Polar metabolites in Staphylococcus aureus bloodstream isolate BPH2900 after incubation in RPMI 1640

Staphylococcus aureus BPH2900, a clinical isolate from a bloodstream infection, was grown overnight in brain heart infusion broth and then incubated briefly in RPMI 1640 medium. Cells were quenched in ice-cold PBS, washed, extracted in methanol–water, derivatized and analysed by targeted GC–MS/MS. This medium condition is the baseline against which serum exposure was compared.

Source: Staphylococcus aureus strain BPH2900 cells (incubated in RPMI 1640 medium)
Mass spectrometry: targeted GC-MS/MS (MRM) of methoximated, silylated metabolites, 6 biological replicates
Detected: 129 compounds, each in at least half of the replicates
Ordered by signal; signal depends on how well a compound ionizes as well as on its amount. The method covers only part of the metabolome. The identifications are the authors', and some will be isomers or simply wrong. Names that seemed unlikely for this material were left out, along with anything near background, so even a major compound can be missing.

Metabolite,Found in
Proline,6/6
Aspartic acid,6/6
Glutamic acid,6/6
Ornithine,6/6
4-Hydroxyproline,6/6
Cysteine,6/6
Alanine,6/6
Valine,6/6
Leucine,6/6
Succinic acid,6/6
Phenylalanine,6/6
Dimethylglycine,6/6
Glutamine,6/6
beta-Alanine,6/6
Lactic acid,6/6
Fumaric acid,6/6
Tyrosine,6/6
Asparagine,6/6
Palmitic acid,6/6
Lysine,6/6
Nicotinamide,6/6
Glycerol 3-phosphate,6/6
2-Aminobutyric acid,6/6
Stearic acid,6/6
Ribose 5-phosphate,6/6
2-Hydroxyglutaric acid,6/6
Uracil,6/6
2-Aminopimelic acid,6/6
Urea,6/6
Ribose,6/6
N-Acetylornithine,6/6
Dihydroxyacetone phosphate,6/6
Glycolic acid,6/6
Serine,6/6
Isoleucine,6/6
Adenosine,6/6
N-Acetylglutamine,6/6
Guanine,6/6
Histidine,6/6
3-Phosphoglyceric acid,6/6
Citric acid,6/6
Benzoic acid,6/6
Maleic acid,6/6
Cystathionine,6/6
Caproic acid,6/6
N-Acetylserine,6/6
N-Acetylaspartic acid,6/6
Mannitol,6/6
Nonanoic acid,6/6
Glycine,6/6
Tryptophan,6/6
Putrescine,6/6
Cystine,6/6
Homocysteine,6/6
Uridine,6/6
Methionine,6/6
Hypotaurine,6/6
Glucose,6/6
Phenyllactic acid,6/6
Glycerol 2-phosphate,6/6
Threonine,6/6
Caprylic acid,6/6
GABA,6/6
Phenylacetic acid,6/6
N6-Acetyllysine,6/6
Spermidine,6/6
Gluconic acid,6/6
Phosphoenolpyruvic acid,6/6
Capric acid,6/6
Ribulose 5-phosphate,6/6
Fructose 1-phosphate,6/6
Mannose 6-phosphate,6/6
Oleic acid,6/6
Trehalose,6/6
Tyramine,6/6
Cysteinesulfinic acid,6/6
Lauric acid,6/6
Ribitol,6/6
Ethanolamine,6/6
Glyceric acid,6/6
Heptadecanoic acid,6/6
Glucose 6-phosphate,6/6
3-Hydroxyisovaleric acid,6/6
Thymine,6/6
2-Oxoglutaric acid,6/6
N-Acetylmannosamine,5/6
2-Phosphoglyceric acid,6/6
1-Hexadecanol,6/6
Cytosine,6/6
Glucaric acid,6/6
Galactose,6/6
myo-Inositol,6/6
Malic acid,6/6
Homoserine,6/6
2-Hydroxybutyric acid,6/6
Mannose,5/6
Glucosamine,6/6
Nicotinic acid,6/6
Maltose,5/6
Octadecanol,6/6
Hypoxanthine,6/6
Pyridoxamine,6/6
3-Hydroxybutyric acid,6/6
3-Hydroxy-3-methylglutaric acid,6/6
Arabinose,6/6
Guanosine,6/6
Methylsuccinic acid,6/6
Phenylpyruvic acid,6/6
Xylitol,6/6
Citrulline,6/6
Urocanic acid,6/6
Cysteamine,6/6
Azelaic acid,6/6
Orotic acid,4/6
4-Hydroxyphenylacetic acid,6/6
4-Aminobenzoic acid,6/6
Arabitol,5/6
Acetoacetic acid,6/6
Adipic acid,5/6
Linoleic acid,6/6
Glutaric acid,6/6
Citramalic acid,6/6
Mesaconic acid,6/6
2-Hydroxy-3-methylbutyric acid,6/6
Palmitoleic acid,6/6
Acetylglycine,5/6
Pyruvic acid,6/6
Ribonolactone,6/6
Taurine,3/6

Proline, aspartate, glutamate and ornithine head the list, with 4-hydroxyproline and cysteine also prominent. Cystine and 4-hydroxyproline are RPMI components, so part of their signal, and of cysteine's, likely reflects uptake from the medium. Compound-specific response factors mean ranks are approximate.